Small molecules in blood plasma of adult non-radiation workers (Homo sapiens), negative-ion LC-MS

Plasma was collected from healthy adult workers with no occupational radiation exposure, recruited as controls for a study of long-term low-dose radiation in radiation workers from the same city. Metabolites were extracted by methanol/acetonitrile protein precipitation and profiled by untargeted reversed-phase UPLC-MS/MS in negative ion mode. Identifications came from MS1 and MS2 database matching.

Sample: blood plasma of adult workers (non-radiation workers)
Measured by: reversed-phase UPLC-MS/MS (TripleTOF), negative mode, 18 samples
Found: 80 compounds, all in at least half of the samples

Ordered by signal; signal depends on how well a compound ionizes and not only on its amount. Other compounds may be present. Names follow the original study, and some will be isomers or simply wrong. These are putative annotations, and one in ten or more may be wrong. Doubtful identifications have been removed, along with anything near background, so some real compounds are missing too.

Palmitic acid; Palmitoleic acid; Myristic acid; Stearic acid; Pyroglutamic acid; Tyrosine; Tryptophan; Taurine; Phenylalanine; Lauric acid; Glutamine; Valine; Taurocholic acid; Glycocholic acid; Pentadecanoic acid; Histidine; Glycochenodeoxycholic acid; Pseudouridine; Glutamic acid; Lithocholic acid.
4-Hydroxyphenylacetylglycine; Nicotinuric acid; Phenylacetylglutamine; Lignoceric acid; Lysine; Salicyluric acid; Threonine; Ornithine; Uridine; Glycerol 3-phosphate; Indolelactic acid; Inosine; Pipecolic acid; Pantothenic acid; Methionine; Phenylacetic acid; Xanthine; Serine; Succinic acid; Phosphocholine.
Indole-3-acetic acid; Glycolithocholic acid; Hexadecanedioic acid; Glycodeoxycholic acid; Lactic acid; Hydroxyproline; Hippuric acid; Phenylpropanoic acid; Glycine; N-Acetylneuraminic acid; Pregnenolone sulfate; N-Acetylaspartic acid; Oxalic acid; Pyridoxal; Homocysteine; Methionine sulfoxide; Indole-3-carboxylic acid; Gluconic acid; CAR 2:0; Glycolic acid.
Urocanic acid; N6-Acetyllysine; Glycerophosphoethanolamine; Thymidine; ADMA; Kynurenine; S1P; Imidazolelactic acid; Phenylacetylglycine; Sulfate; Hypoxanthine; Phosphoethanolamine; Homocitrulline; Malonic acid; Kynurenic acid; Ergothioneine; gamma-Glutamyl-2-aminobutyric acid; gamma-Glu-Glu; Guanidoacetic acid; Imidazoleacetic acid.

Free long-chain fatty acids such as palmitic, palmitoleic, myristic and stearic acid head the list, as expected for negative-mode analysis of plasma. Amino acids, conjugated bile acids such as taurocholic and glycocholic acid, and gut-microbial co-metabolites such as phenylacetylglutamine and hippuric acid follow. Salicyluric acid is a salicylate (aspirin) metabolite and likely reflects diet or medication.